Title: Metabolites reported in Escherichia coli cells exposed to a thymidylate kinase inhibitor or ceftazidime

Escherichia coli cultures were grown in Mueller-Hinton broth and sampled untreated or after adding either AZ1 or ceftazidime at four times the minimum inhibitory concentration, over a period of up to four hours. AZ1 is an experimental compound that inhibits thymidylate kinase, the enzyme that phosphorylates dTMP to dTDP on the way to the DNA building block dTTP. Ceftazidime is a cephalosporin, a beta-lactam antibiotic that blocks the penicillin-binding proteins which cross-link peptidoglycan in the cell wall. Metabolites were extracted from washed cells and analysed by hydrophilic-interaction liquid chromatography with mass spectrometry.

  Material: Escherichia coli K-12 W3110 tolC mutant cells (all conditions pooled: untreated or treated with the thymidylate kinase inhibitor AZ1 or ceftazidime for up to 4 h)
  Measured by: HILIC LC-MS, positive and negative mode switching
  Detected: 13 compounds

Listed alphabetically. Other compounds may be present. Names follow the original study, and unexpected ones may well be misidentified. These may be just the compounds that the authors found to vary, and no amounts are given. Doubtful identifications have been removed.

  1,6-Anhydro-N-acetylmuramic acid
  dCMP
  dCTP
  dTDP
  dTMP
  dTTP
  dUDP
  dUMP
  gamma-Glutamylputrescine
  Methylcytosine
  Thymine
  UDP-N-acetylmuramic acid
  UDP-N-acetylmuramoyl-alanyl-glutamyl-diaminopimelate

The names fall mainly into two groups: deoxyribonucleotides of the thymidine and cytidine branches (dUMP, dTMP, dTDP, dTTP, dCMP, dCTP), and peptidoglycan-related compounds such as UDP-N-acetylmuramic acid, its tripeptide with diaminopimelate, and the cell-wall turnover product 1,6-anhydro-N-acetylmuramic acid. This is a short curated selection tied to the pathways these drugs act on, not a survey of everything in the cells, and no amounts are given.